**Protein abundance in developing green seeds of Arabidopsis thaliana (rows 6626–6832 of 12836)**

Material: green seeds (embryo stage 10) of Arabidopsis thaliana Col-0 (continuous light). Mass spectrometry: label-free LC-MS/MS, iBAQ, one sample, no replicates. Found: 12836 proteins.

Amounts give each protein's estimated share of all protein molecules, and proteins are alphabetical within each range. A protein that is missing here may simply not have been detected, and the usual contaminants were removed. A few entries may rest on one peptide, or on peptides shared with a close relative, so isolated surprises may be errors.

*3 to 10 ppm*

| gene | protein name |
| --- | --- |
| ABCG37 | ABC transporter G family member 37 |
| ABCI21 | ABC transporter I family member 21 |
| AGD3 | ADP-ribosylation factor GTPase-activating protein AGD3 |
| AHL8 | AT-hook motif nuclear-localized protein 8 |
| ALA2 | Phospholipid-transporting ATPase 2 |
| ALG12 | Dol-P-Man:Man(7)GlcNAc(2)-PP-Dol alpha-1,6-mannosyltransferase |
| ALKBH10B | RNA demethylase ALKBH10B |
| ARP5 | Actin-related protein 5 |
| At1g02475 | Polyketide cyclase/dehydrase and lipid transport superfamily protein |
| At1g04680 | Probable pectate lyase 1 |
| At1g05205 | Hexokinase-1 protein |
| At1g06790 | DNA-directed RNA polymerase subunit |
| At1g14820 | AT1G14820 protein |
| At1g17640 | RRM domain-containing protein |
| At1g17710 | Inorganic pyrophosphatase 2 |
| At1g22060 | Sporulation-specific protein |
| At1g24160 | Uncharacterized protein |
| At1g26520 | CobW C-terminal domain-containing protein |
| At1g27595 | Symplekin |
| At1g28710 | F1K23.9 |
| At1g30540 | N-acetyl-D-glucosamine kinase |
| At1g31760 | DM2 domain-containing protein |
| AT1G34827 |  |
| At1g48970 | Translation initiation factor eIF2B subunit delta |
| At1g53050 | F8L10.9 protein |
| At1g53400 | AT1G53400 protein |
| At1g56660 | Uncharacterized protein |
| At1g61240 | Lysine ketoglutarate reductase trans-splicing-like protein (DUF707) |
| At1g62850 | Class I peptide chain release factor |
| At1g63110 | AT1G63110 protein |
| At1g63830 | PLAC8 family protein |
| At1g65030 | At1g65030 |
| At1g67600 | Acid phosphatase/vanadium-dependent haloperoxidase-related protein |
| At1g70190 | F20P5.9 protein |
| At1g71810 | Uncharacterized aarF domain-containing protein kinase At1g71810, chloroplastic |
| At1g72020 | TonB-dependent heme receptor A |
| At1g73240 | Nucleoporin protein Ndc1-Nup protein |
| At1g73460 | Uncharacterized protein At1g73460 |
| At1g73650 | Steroid 5-alpha reductase C-terminal domain-containing protein |
| At1g76760 | Thioredoxin Y1, chloroplastic |
| At1g77950 | MADS-box domain-containing protein |
| At1g80270 | Pentatricopeptide repeat-containing protein At1g80270, mitochondrial |
| AT1G80620 |  |
| At2g01080 | Expressed protein |
| At2g03140 | Alpha/beta-Hydrolases superfamily protein |
| At2g04940 | Phospholipid scramblase |
| At2g05260 | (thale cress) hypothetical protein |
| At2g27500 | Glucan endo-1,3-beta-glucosidase 14 |
| At2g28040 | Eukaryotic aspartyl protease family protein |
| At2g28360 | SIT4 phosphatase-associated family protein |
| At2g37020 | Translin family protein |
| At2g37160 | Uncharacterized protein At2g37160 |
| At2g45010 | Cell number regulator 6 |
| At2g45260 | Myosin-4 protein (DUF641) |
| AT2G45730 |  |
| At2g46780 | RRM domain-containing protein |
| At2g47370 | Calcium-dependent phosphotriesterase superfamily protein |
| At3g02300 | (thale cress) hypothetical protein |
| At3g02510 | Regulator of chromosome condensation (RCC1) family protein |
| At3g04500 | (thale cress) hypothetical protein |
| At3g10530 | BING4 C-terminal domain-containing protein |
| At3g11230 | Protein yippee-like At3g11230 |
| AT3G13225 |  |
| At3g19740 | P-loop containing nucleoside triphosphate hydrolases superfamily protein |
| At3g22860 | Eukaryotic translation initiation factor 3 subunit C |
| At3g26700 | non-specific serine/threonine protein kinase |
| At3g45620 | Transducin/WD40 repeat-like superfamily protein |
| At3g52390 | At3g52390 |
| At3g58630 | Sequence-specific DNA binding transcription factor |
| At4g01330 | non-specific serine/threonine protein kinase |
| At4g12840 | GTPase Der (DUF707) |
| At4g20040 | AT4g20040/F18F4_140 |
| At4g24780 | Probable pectate lyase 18 |
| At4g26480 | KH domain-containing protein At4g26480 |
| At4g36680 | Small ribosomal subunit protein mL103 (rPPR7) |
| AT4G36790 |  |
| At4g38260 | (thale cress) hypothetical protein |
| At4g38670 | Thaumatin-like protein |
| At5g01460 | LIMR family protein At5g01460 |
| At5g01800 | Pulmonary surfactant-associated protein B |
| At5g02970 | AT5g02970/F9G14_280 |
| At5g12120 | (thale cress) hypothetical protein |
| At5g14710 | (thale cress) hypothetical protein |
| At5g14980 | Serine aminopeptidase S33 domain-containing protein |
| AT5G15802 |  |
| At5g18230 | Uncharacterized protein At5g18230 |
| At5g25270 | Ubiquitin-like superfamily protein |
| At5g26110 | non-specific serine/threonine protein kinase |
| At5g27560 | DUF1995 domain protein, putative (DUF1995) |
| At5g28010 | Polyketide cyclase/dehydrase and lipid transport superfamily protein |
| At5g36290 | GDT1-like protein 3 |
| AT5G38600 |  |
| AT5G43310 |  |
| At5g47635 | At5g47635 |
| At5g49400 | (thale cress) hypothetical protein |
| At5g51180 | DUF676 domain-containing protein |
| At5g55670 | (thale cress) hypothetical protein |
| At5g55860 | WEB family protein At5g55860 |
| At5g63260 | Zinc finger CCCH domain-containing protein 67 |
| At5g65290 | LMBR1-like membrane protein |
| At5g66900 | Probable disease resistance protein At5g66900 |
| ATG4B | Cysteine protease ATG4b |
| ATJ16 | Chaperone protein dnaJ 16 |
| AUG2 | AUGMIN subunit 2 |
| B'BETA | Serine/threonine protein phosphatase 2A 57 kDa regulatory subunit B' beta isoform |
| BLH10 | BEL1-like homeodomain protein 10 |
| BRCC36B |  |
| CBSCBSPB2 | CBS domain-containing protein CBSCBSPB2 |
| CERK1 | Chitin elicitor receptor kinase 1 |
| CKS1 | Cyclin-dependent kinases regulatory subunit 1 |
| CLPX3 | CLP protease regulatory subunit CLPX3, mitochondrial |
| CM2 | Chorismate mutase 2 |
| COPT6 | Copper transporter 6 |
| COX17-2 | Cytochrome c oxidase copper chaperone 2 |
| CPK32 | Calcium-dependent protein kinase 32 |
| CYP71B34 | Cytochrome P450 71B34 |
| CYP94C1 | Cytochrome P450 94C1 |
| CYP95 | Peptidyl-prolyl cis-trans isomerase CYP95 |
| DGK7 | Diacylglycerol kinase 7 |
| ECT1 | YTH domain-containing protein ECT1 |
| ELP2 | Elongator complex protein 2 |
| EPSIN3 | Clathrin interactor EPSIN 3 |
| ESP4 |  |
| EXPB3 | Expansin-B3 |
| FDM2 | Factor of DNA methylation 2 |
| FLXL3 | Protein FLX-like 3 |
| FSD3 | Superoxide dismutase [Fe] 3, chloroplastic |
| GG3 | Guanine nucleotide-binding protein subunit gamma 3 |
| GRXC3 | Glutaredoxin-C3 |
| HPTG1 | Hydroxyproline O-galactosyltransferase HPGT1 |
| HSFA1B | Heat stress transcription factor A-1b |
| HT1 | Serine/threonine/tyrosine-protein kinase HT1 |
| HVA22K | HVA22-like protein k |
| IF3-1 | Translation initiation factor IF3-1, mitochondrial |
| INT1 | Inositol transporter 1 |
| INVA | Alkaline/neutral invertase A, mitochondrial |
| KAS | 3-oxoacyl-[acyl-carrier-protein] synthase, mitochondrial |
| LLG2 | GPI-anchored protein LLG2 |
| LTPG11 | Non-specific lipid transfer protein GPI-anchored 11 |
| M3KE1 | MAP3K epsilon protein kinase 1 |
| MAP1D | Methionine aminopeptidase 1D, chloroplastic/mitochondrial |
| MCM2 | DNA replication licensing factor MCM2 |
| MEBL | Membrane protein of ER body-like protein |
| ML1 | Protein MEI2-like 1 |
| MRE11 | Double-strand break repair protein MRE11 |
| MTPC4 | Metal tolerance protein C4 |
| MYOB1 | Myosin-binding protein 1 |
| NFYB10 | Nuclear transcription factor Y subunit B-10 |
| NTMC2T6.1 | C2 domain-containing protein At1g53590 |
| NUDT9 | Nudix hydrolase 9 |
| NUP133 | Nuclear pore complex protein NUP133 |
| NUP35 | Nuclear pore complex protein NUP35 |
| NUP96 | Nuclear pore complex protein NUP96 |
| OFUT39 | O-fucosyltransferase 39 |
| ORLIKE | Protein ORANGE-LIKE, chloroplastic |
| OTU1 | OVARIAN TUMOR DOMAIN-containing deubiquitinating enzyme 1 |
| PAL3 | Phenylalanine ammonia-lyase 3 |
| PAM68 | Protein PAM68, chloroplastic |
| PCN | WD repeat-containing protein PCN |
| PDLP4 | Plasmodesmata-located protein 4 |
| PME54 | Probable pectinesterase/pectinesterase inhibitor 54 |
| POT2 | Potassium transporter 2 |
| RAF1.2 | Rubisco accumulation factor 1.2, chloroplastic |
| RBP47C' | Polyadenylate-binding protein RBP47C' |
| RDR2 | RNA-dependent RNA polymerase 2 |
| RH51 | DEAD-box ATP-dependent RNA helicase 51 |
| RLF | Cytochrome b5 domain-containing protein RLF |
| RLP37 | Receptor-like protein 37 |
| RPS17D | Small ribosomal subunit protein eS17w |
| RRP45B | Exosome complex component RRP45B |
| SAC1 | Phosphatidylinositol-3-phosphatase SAC1 |
| SBT2.6 | Subtilisin-like protease SBT2.6 |
| SCPL27 | Serine carboxypeptidase-like 27 |
| SEC1A | Berberine bridge enzyme-like 1 |
| SEC5B | Exocyst complex component SEC5B |
| SGR2 | Phospholipase SGR2 |
| SK2 | Shikimate kinase 2, chloroplastic |
| SMG7 | Nonsense-mediated mRNA decay factor SMG7 |
| SMP1 | Pre-mRNA-splicing factor SLU7-A |
| SPL12 | Squamosa promoter-binding-like protein 12 |
| SRM1 | Transcription factor SRM1 |
| SSL8 | Protein STRICTOSIDINE SYNTHASE-LIKE 8 |
| STP14 | Sugar transport protein 14 |
| STR10 | Rhodanese-like domain-containing protein 10 |
| SUC3 | Sucrose transport protein SUC3 |
| SWA1 | Protein SLOW WALKER 1 |
| SWA2 | Protein SLOW WALKER 2 |
| SWI3C | SWI/SNF complex subunit SWI3C |
| SYCO | Cysteine--tRNA ligase, chloroplastic/mitochondrial |
| SYTF |  |
| TAF5 | Transcription initiation factor TFIID subunit 5 |
| TCP22 | Transcription factor TCP22 |
| TENA_E | Bifunctional TENA-E protein |
| TFIIB2 | Transcription initiation factor IIB-2 |
| TIM22-3 | Mitochondrial import inner membrane translocase subunit TIM22-3 |
| TOPP3 | Serine/threonine-protein phosphatase PP1 isozyme 3 |
| UBP2 | Ubiquitin carboxyl-terminal hydrolase 2 |
| UEV1A | Ubiquitin-conjugating enzyme E2 variant 1A |
| UGE3 | Bifunctional UDP-glucose 4-epimerase and UDP-xylose 4-epimerase 3 |
| UGT74C1 | UDP-glycosyltransferase 74C1 |
| VAMP724 | Vesicle-associated membrane protein 724 |
| VOZ2 | Transcription factor VOZ2 |
| VPS3 | Vacuolar sorting protein 3 |
| VPS34 | Phosphatidylinositol 3-kinase VPS34 |
| VPS36 | Vacuolar protein sorting-associated protein 36 |
| VSR6 | Vacuolar-sorting receptor 6 |
| WEB1 | Protein WEAK CHLOROPLAST MOVEMENT UNDER BLUE LIGHT 1 |